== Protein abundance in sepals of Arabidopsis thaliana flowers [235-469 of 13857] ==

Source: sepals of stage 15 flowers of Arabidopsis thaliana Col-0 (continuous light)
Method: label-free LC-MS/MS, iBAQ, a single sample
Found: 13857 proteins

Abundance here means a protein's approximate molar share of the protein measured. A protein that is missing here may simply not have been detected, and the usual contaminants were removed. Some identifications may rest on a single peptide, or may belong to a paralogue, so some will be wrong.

235. At2g10940 (At2g10940/F15K19.1) | 810 ppm
236. CURT1A (Protein CURVATURE THYLAKOID 1A, chloroplastic) | 810 ppm
237. AT3G44100 | 810 ppm
238. PRXIIF (Peroxiredoxin-2F, mitochondrial) | 810 ppm
239. RPL11B (Large ribosomal subunit protein uL5y/uL5x/uL5w) | 800 ppm
240. RPS18A (Small ribosomal subunit protein uS13z/uS13y/uS13x) | 800 ppm
241. LTPG6 (Non-specific lipid transfer protein GPI-anchored 6) | 790 ppm
242. ARP1 (Large ribosomal subunit protein uL3z) | 790 ppm
243. RPE (Ribulose-5-phosphate-3-epimerase, chloroplastic) | 790 ppm
244. CP31A (31 kDa ribonucleoprotein, chloroplastic) | 790 ppm
245. RPL28A (Large ribosomal subunit protein eL28z) | 780 ppm
246. At4g30010 (AT4g30010/F6G3_40) | 780 ppm
247. HIRD11 (Dehydrin HIRD11) | 780 ppm
248. RPL7AB (Large ribosomal subunit protein eL8y) | 780 ppm
249. RPL4D (Large ribosomal subunit protein uL4y) | 780 ppm
250. PDX13 (Pyridoxal 5'-phosphate synthase subunit PDX1.3) | 770 ppm
251. LAP1 (Leucine aminopeptidase 1) | 770 ppm
252. ELF5A-2 (Eukaryotic translation initiation factor 5A-2) | 770 ppm
253. RPI3 (Probable ribose-5-phosphate isomerase 3, chloroplastic) | 770 ppm
254. TPT (Triose phosphate/phosphate translocator TPT, chloroplastic) | 760 ppm
255. PES1 (Phytyl ester synthase 1, chloroplastic) | 760 ppm
256. RACK1A (Small ribosomal subunit protein RACK1z) | 760 ppm
257. GSTF8 (Glutathione S-transferase F8, chloroplastic) | 760 ppm
258. ALEU (Thiol protease aleurain) | 760 ppm
259. APA1 (Aspartic proteinase A1) | 760 ppm
260. RPP0B (Large ribosomal subunit protein uL10y) | 760 ppm
261. ACR11 (ACT domain-containing protein ACR11) | 750 ppm
262. PIP1-3 (Aquaporin PIP1-3) | 750 ppm
263. At3g24170 (Glutathione reductase, cytosolic) | 750 ppm
264. PAP26 (Bifunctional purple acid phosphatase 26) | 750 ppm
265. RPS15AA (Small ribosomal subunit protein uS8z/uS8w) | 740 ppm
266. CAT3 (Catalase-3) | 740 ppm
267. PATL1 (Patellin-1) | 740 ppm
268. GAMMACA2 (Gamma carbonic anhydrase 2, mitochondrial) | 730 ppm
269. GRF4 (14-3-3-like protein GF14 phi) | 730 ppm
270. At3g52300 (ATP synthase subunit d, mitochondrial) | 730 ppm
271. RPS11A (Small ribosomal subunit protein uS17z) | 730 ppm
272. PER12 (Peroxidase 12) | 730 ppm
273. RPL32A (Large ribosomal subunit protein eL32z) | 720 ppm
274. APG (GDSL esterase/lipase APG) | 720 ppm
275. At1g33590 (Leucine-rich repeat (LRR) family protein) | 720 ppm
276. RPS28A (Small ribosomal subunit protein eS28z/eS28y) | 720 ppm
277. RPS2C (Small ribosomal subunit protein uS5x) | 720 ppm
278. At3g17020 (AT3g17020/K14A17_14) | 720 ppm
279. LHCB4.3 (Chlorophyll a-b binding protein CP29.3, chloroplastic) | 710 ppm
280. OASA1 (Cysteine synthase 1) | 710 ppm
281. ERD14 (Dehydrin ERD14) | 710 ppm
282. RPP2A (Large ribosomal subunit protein P2z) | 700 ppm
283. VHA-G1 (V-type proton ATPase subunit G1) | 700 ppm
284. ARD3 (Acireductone dioxygenase 3) | 700 ppm
285. At3g08030 (Uncharacterized protein At3g08030) | 690 ppm
286. SBT1.4 (Subtilisin-like protease SBT1.4) | 690 ppm
287. PLDALPHA1 (Phospholipase D alpha 1) | 690 ppm
288. ASP5 (Aspartate aminotransferase, chloroplastic) | 690 ppm
289. At2g37660 (Uncharacterized protein At2g37660, chloroplastic) | 690 ppm
290. RPP2C (Large ribosomal subunit protein P2x) | 680 ppm
291. CAD7 (Cinnamyl alcohol dehydrogenase 7) | 680 ppm
292. At1g14940 (Bet v I/Major latex protein domain-containing protein) | 680 ppm
293. RPS5A (Small ribosomal subunit protein uS7z) | 680 ppm
294. CP12-1 (Calvin cycle protein CP12-1, chloroplastic) | 680 ppm
295. RPS7C (Small ribosomal subunit protein eS7x) | 680 ppm
296. At1g03680 (Thioredoxin M1, chloroplastic) | 680 ppm
297. GSTL3 (Glutathione S-transferase L3) | 680 ppm
298. petB (Cytochrome b6) | 670 ppm
299. DIR20 (Dirigent protein 20) | 670 ppm
300. MPPbeta (Probable mitochondrial-processing peptidase subunit beta, mitochondrial) | 670 ppm
301. AIR12 (Auxin-induced in root cultures protein 12) | 670 ppm
302. At1g23190 (Probable phosphoglucomutase, cytoplasmic 1) | 660 ppm
303. ATPD (ATP synthase subunit delta, chloroplastic) | 660 ppm
304. EIF4A1 (Eukaryotic initiation factor 4A-1) | 660 ppm
305. FLA8 (Fasciclin-like arabinogalactan protein 8) | 650 ppm
306. SCPL34 (Serine carboxypeptidase-like 34) | 650 ppm
307. FBA1 (Fructose-bisphosphate aldolase 1, chloroplastic) | 650 ppm
308. LRX3 (Leucine-rich repeat extensin-like protein 3) | 650 ppm
309. GRF10 (14-3-3-like protein GF14 epsilon) | 640 ppm
310. NDK1 (Nucleoside diphosphate kinase 1) | 640 ppm
311. At2g20420 (Succinate--CoA ligase [ADP-forming] subunit beta, mitochondrial) | 640 ppm
312. RPS27AB (Ubiquitin-ribosomal protein eS31y fusion protein) | 640 ppm
313. At5g47030 (ATP synthase subunit delta', mitochondrial) | 640 ppm
314. CBBY (CBBY-like protein) | 640 ppm
315. At3g63540 (Thylakoid lumenal 19 kDa protein, chloroplastic) | 640 ppm
316. ENODL2 (Early nodulin-like protein 2) | 630 ppm
317. ATPC (ATP synthase subunit gamma, mitochondrial) | 630 ppm
318. CPN60 (Chaperonin CPN60, mitochondrial) | 630 ppm
319. PDH2 (Pyruvate dehydrogenase E1 component subunit beta-1, mitochondrial) | 630 ppm
320. CCaP2 (Cytosolic calcium-binding protein 2) | 630 ppm
321. BGLU18 (Beta-D-glucopyranosyl abscisate beta-glucosidase) | 630 ppm
322. rpl14 (Large ribosomal subunit protein uL14c) | 630 ppm
323. STR4 (Rhodanese-like domain-containing protein 4, chloroplastic) | 630 ppm
324. PGM2 (Probable 2,3-bisphosphoglycerate-independent phosphoglycerate mutase 2) | 620 ppm
325. CSD3 (Superoxide dismutase [Cu-Zn] 3) | 620 ppm
326. AKR4C9 (NADPH-dependent aldo-keto reductase, chloroplastic) | 620 ppm
327. RPS16A (Small ribosomal subunit protein uS9z) | 620 ppm
328. P23-1 (Co-chaperone protein p23-1) | 620 ppm
329. UBC10 (Ubiquitin-conjugating enzyme E2 10) | 620 ppm
330. RPL7B (Large ribosomal subunit protein uL30y) | 620 ppm
331. RPS3B (Small ribosomal subunit protein uS3y) | 620 ppm
332. GLO2 (Glycolate oxidase 2) | 610 ppm
333. KAS1 (3-oxoacyl-[acyl-carrier-protein] synthase I, chloroplastic) | 610 ppm
334. OMT1 (Flavone 3'-O-methyltransferase 1) | 610 ppm
335. EXL4 (Protein EXORDIUM-like 4) | 600 ppm
336. RPL27B (Large ribosomal subunit protein eL27y) | 600 ppm
337. RPS23B (Small ribosomal subunit protein uS12y) | 600 ppm
338. At2g21870 (Probable ATP synthase 24 kDa subunit, mitochondrial) | 600 ppm
339. PIP1-5 (Probable aquaporin PIP1-5) | 600 ppm
340. PDIL1-1 (Protein disulfide isomerase-like 1-1) | 600 ppm
341. ASP1 (Aspartate aminotransferase, mitochondrial) | 600 ppm
342. CDC48A (Cell division control protein 48 homolog A) | 600 ppm
343. YMF19 (ATP synthase protein YMF19) | 600 ppm
344. PIP2-2 (Aquaporin PIP2-2) | 590 ppm
345. AVP1 (Pyrophosphate-energized vacuolar membrane proton pump 1) | 590 ppm
346. CLPP5 (ATP-dependent Clp protease proteolytic subunit 5, chloroplastic) | 590 ppm
347. TIL (Temperature-induced lipocalin-1) | 590 ppm
348. At1g75280 (Isoflavone reductase homolog P3) | 590 ppm
349. PSBO2 (Oxygen-evolving enhancer protein 1-2, chloroplastic) | 590 ppm
350. CCD1 (Carotenoid 9,10(9',10')-cleavage dioxygenase 1) | 590 ppm
351. UGP1 (UTP--glucose-1-phosphate uridylyltransferase 1) | 590 ppm
352. HCF136 (Photosystem II stability/assembly factor HCF136, chloroplastic) | 590 ppm
353. TL29 (Thylakoid lumenal 29 kDa protein, chloroplastic) | 590 ppm
354. CPN10 (10 kDa chaperonin, mitochondrial) | 580 ppm
355. MLP168 (MLP-like protein 168) | 580 ppm
356. RPP3B (Large ribosomal subunit protein P3y) | 580 ppm
357. At3g23600 (Dienelactone hydrolase domain-containing protein) | 580 ppm
358. RBG7 (Glycine-rich RNA-binding protein 7) | 570 ppm
359. GAD2 (Glutamate decarboxylase 2) | 570 ppm
360. SDH1-1 (Succinate dehydrogenase [ubiquinone] flavoprotein subunit 1, mitochondrial) | 570 ppm
361. RPL6 (Large ribosomal subunit protein uL6c) | 570 ppm
362. RPL12C (Large ribosomal subunit protein bL12cx) | 570 ppm
363. CBSX3 (CBS domain-containing protein CBSX3, mitochondrial) | 570 ppm
364. PME3 (Pectinesterase/pectinesterase inhibitor 3) | 560 ppm
365. PYD1 (Dihydropyrimidine dehydrogenase (NADP(+)), chloroplastic) | 560 ppm
366. At1g56190 (Phosphoglycerate kinase 2, chloroplastic) | 560 ppm
367. SBT1.7 (Subtilisin-like protease SBT1.7) | 560 ppm
368. At5g13450 (ATP synthase subunit O, mitochondrial) | 550 ppm
369. At5g07030 (Peptidase A1 domain-containing protein) | 550 ppm
370. rpl2-A (Large ribosomal subunit protein uL2cz/uL2cy) | 550 ppm
371. ALDH2B4 (Aldehyde dehydrogenase family 2 member B4, mitochondrial) | 550 ppm
372. BOU (Mitochondrial carnitine/acylcarnitine carrier-like protein) | 550 ppm
373. SHM4 (Serine hydroxymethyltransferase 4) | 550 ppm
374. PDIL2-1 (Protein disulfide-isomerase like 2-1) | 550 ppm
375. RTNLB1 (Reticulon-like protein B1) | 550 ppm
376. RPL1 (Large ribosomal subunit protein uL1c) | 540 ppm
377. FQR1 (NAD(P)H dehydrogenase (quinone) FQR1) | 540 ppm
378. GAPA2 (Glyceraldehyde-3-phosphate dehydrogenase GAPA2, chloroplastic) | 540 ppm
379. METK4 (S-adenosylmethionine synthase 4) | 540 ppm
380. RER4 (Protein RETICULATA-RELATED 4, chloroplastic) | 540 ppm
381. rps4 (Small ribosomal subunit protein uS4c) | 540 ppm
382. At2g28790 (Pathogenesis-related thaumatin superfamily protein) | 540 ppm
383. CSY4 (Citrate synthase 4, mitochondrial) | 540 ppm
384. GLN1-3 (Glutamine synthetase cytosolic isozyme 1-3) | 530 ppm
385. At5g07560 ((thale cress) hypothetical protein) | 530 ppm
386. OASB (Cysteine synthase, chloroplastic/chromoplastic) | 530 ppm
387. LHCA2 (Photosystem I chlorophyll a/b-binding protein 2, chloroplastic) | 530 ppm
388. ERD10 (Dehydrin ERD10) | 530 ppm
389. E1 ALPHA (Pyruvate dehydrogenase E1 component subunit alpha-1, mitochondrial) | 530 ppm
390. PER34 (Peroxidase 34) | 530 ppm
391. ADF3 (Actin-depolymerizing factor 3) | 530 ppm
392. RPL13B (Large ribosomal subunit protein eL13z) | 530 ppm
393. SCPL51 (Serine carboxypeptidase-like 51) | 530 ppm
394. OEP161 (Outer envelope pore protein 16-1, chloroplastic) | 530 ppm
395. LTP6 (Non-specific lipid-transfer protein 6) | 520 ppm
396. CAD9 (Probable cinnamyl alcohol dehydrogenase 9) | 520 ppm
397. GPX6 (Probable phospholipid hydroperoxide glutathione peroxidase 6, mitochondrial) | 520 ppm
398. IDH5 (Isocitrate dehydrogenase [NAD] catalytic subunit 5, mitochondrial) | 520 ppm
399. DEGP1 (Protease Do-like 1, chloroplastic) | 520 ppm
400. At3g47520 (Malate dehydrogenase, chloroplastic) | 520 ppm
401. RGP2 (UDP-arabinopyranose mutase 2) | 520 ppm
402. FER4 (Ferritin-4, chloroplastic) | 520 ppm
403. PDF2.2 (Defensin-like protein 2) | 510 ppm
404. IDH1 (Isocitrate dehydrogenase [NAD] regulatory subunit 1, mitochondrial) | 510 ppm
405. At1g13930 (Nodulin-related protein 2) | 510 ppm
406. PGD2 (6-phosphogluconate dehydrogenase, decarboxylating 2) | 510 ppm
407. BGLU44 (Beta-glucosidase 44) | 510 ppm
408. POP2 (Gamma-aminobutyrate transaminase POP2, mitochondrial) | 510 ppm
409. NSP5 (Thiohydroximate-O-sulfate sulfur/sulfate-lyase (nitrile-forming) NSP5) | 510 ppm
410. HXK1 (Hexokinase-1) | 510 ppm
411. rpl16 (Large ribosomal subunit protein uL16c) | 500 ppm
412. CNX1 (Calnexin homolog 1) | 500 ppm
413. PPL1 (PsbP-like protein 1, chloroplastic) | 500 ppm
414. RPL10C (Large ribosomal subunit protein uL16x) | 500 ppm
415. PRF1 (Profilin-1) | 500 ppm
416. PSB27-1 (Photosystem II repair protein PSB27-H1, chloroplastic) | 500 ppm
417. FBA5 (Fructose-bisphosphate aldolase 5, cytosolic) | 490 ppm
418. MET1 (Protein MET1, chloroplastic) | 490 ppm
419. At4g18970 (GDSL esterase/lipase At4g18970) | 490 ppm
420. COX6B-1 (Cytochrome c oxidase subunit 6b-1) | 490 ppm
421. At5g58330 (Malate dehydrogenase [NADP], chloroplastic) | 490 ppm
422. At5g52840 (Probable NADH dehydrogenase [ubiquinone] 1 alpha subcomplex subunit 5, mitochondrial) | 490 ppm
423. LTL1 (GDSL esterase/lipase LTL1) | 490 ppm
424. THFS (Formate--tetrahydrofolate ligase) | 490 ppm
425. APT3 (Adenine phosphoribosyltransferase 3) | 480 ppm
426. PAP2 (Probable plastid-lipid-associated protein 2, chloroplastic) | 480 ppm
427. RIDA (Reactive Intermediate Deaminase A, chloroplastic) | 470 ppm
428. GSTU5 (Glutathione S-transferase U5) | 470 ppm
429. RPS1 (Small ribosomal subunit protein bS1c) | 470 ppm
430. At5g02240 (Uncharacterized protein At5g02240) | 470 ppm
431. NIT3 (Nitrilase 3) | 470 ppm
432. GPX1 (Phospholipid hydroperoxide glutathione peroxidase 1, chloroplastic) | 470 ppm
433. At3g28980 (Mediator of RNA polymerase II transcription subunit-like protein, putative (DUF1216)) | 460 ppm
434. FLA7 (Fasciclin-like arabinogalactan protein 7) | 460 ppm
435. ADF2 (Actin-depolymerizing factor 2) | 460 ppm
436. ALDH7B4 (Aldehyde dehydrogenase family 7 member B4) | 460 ppm
437. UGE1 (Bifunctional UDP-glucose 4-epimerase and UDP-xylose 4-epimerase 1) | 460 ppm
438. rps3 (Small ribosomal subunit protein uS3c) | 460 ppm
439. CYSC1 (Bifunctional L-3-cyanoalanine synthase/cysteine synthase C1, mitochondrial) | 460 ppm
440. RPL34C (Large ribosomal subunit protein eL34x) | 460 ppm
441. CYC1-1 (Cytochrome c1 1, heme protein, mitochondrial) | 460 ppm
442. PNSL5 (Photosynthetic NDH subunit of lumenal location 5, chloroplastic) | 450 ppm
443. RPS27B (Small ribosomal subunit protein eS27y) | 450 ppm
444. VHA-C (V-type proton ATPase subunit C) | 450 ppm
445. RPS14A (Small ribosomal subunit protein uS11z) | 450 ppm
446. HINT1 (Adenylylsulfatase HINT1) | 450 ppm
447. AOR (NADPH-dependent alkenal/one oxidoreductase, chloroplastic) | 450 ppm
448. RPS10C (Small ribosomal subunit protein eS10x) | 450 ppm
449. RTNLB2 (Reticulon-like protein B2) | 450 ppm
450. SDH (Sorbitol dehydrogenase) | 450 ppm
451. RPL22B (Large ribosomal subunit protein eL22z) | 450 ppm
452. THF1 (Protein THYLAKOID FORMATION 1, chloroplastic) | 450 ppm
453. AED3 (Aspartyl protease AED3) | 450 ppm
454. GLYR1 (Glyoxylate/succinic semialdehyde reductase 1) | 440 ppm
455. PHS2 (Alpha-glucan phosphorylase 2, cytosolic) | 440 ppm
456. GLP4 (Germin-like protein subfamily 2 member 1) | 440 ppm
457. SDH2-1 (Succinate dehydrogenase [ubiquinone] iron-sulfur subunit 1, mitochondrial) | 440 ppm
458. GGH2 (Gamma-glutamyl hydrolase 2) | 440 ppm
459. At5g11200 (RNA helicase) | 440 ppm
460. CYP38 (Peptidyl-prolyl cis-trans isomerase CYP38, chloroplastic) | 440 ppm
461. AT3G53990 | 440 ppm
462. GLP8 (Germin-like protein subfamily 2 member 3) | 430 ppm
463. At2g21530 (At2g21530) | 430 ppm
464. RPS24A (Small ribosomal subunit protein eS24z) | 430 ppm
465. CRT2 (Calreticulin-2) | 430 ppm
466. At5g08530 (NADH dehydrogenase [ubiquinone] flavoprotein 1, mitochondrial) | 430 ppm
467. XYLA (Xylose isomerase) | 430 ppm
468. CHLP (Geranylgeranyl diphosphate reductase, chloroplastic) | 430 ppm
469. APXT (L-ascorbate peroxidase T, chloroplastic) | 420 ppm